## Metabolites identified in human A549 lung adenocarcinoma cells with and without SARS-CoV-2 ORF7a

Human A549 lung adenocarcinoma cells were transduced with a lentivirus that expresses ORF7a, an accessory protein of SARS-CoV-2, or were kept as untransduced controls, and their methanol extracts were surveyed by untargeted liquid chromatography–mass spectrometry in both ionization modes. ORF7a is a small transmembrane viral protein. In this study it was linked to disturbed glucose and lipid metabolism and to impaired mitochondrial respiration. The list pools the compounds named across all samples and gives no amounts.

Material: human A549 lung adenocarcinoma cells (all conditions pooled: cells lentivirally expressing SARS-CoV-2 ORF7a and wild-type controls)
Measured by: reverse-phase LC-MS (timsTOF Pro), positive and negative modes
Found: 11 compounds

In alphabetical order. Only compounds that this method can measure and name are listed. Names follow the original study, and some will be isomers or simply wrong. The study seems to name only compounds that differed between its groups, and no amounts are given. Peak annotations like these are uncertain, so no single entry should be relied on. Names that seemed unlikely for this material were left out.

Alanine
AMP
Glu-Glu
Glutathione
Glutathione disulfide
GMP
LPE 16:1
LPE 18:1
NAD+
UMP
Uridine

The named compounds are mostly central cell metabolites: the nucleotides AMP, GMP and UMP, together with uridine, the redox cofactor NAD+, and both reduced and oxidized glutathione. Two lysophosphatidylethanolamines with monounsaturated chains also appear. Glutathione disulfide can partly form by oxidation during extraction, so its presence does not by itself show the cells' redox state.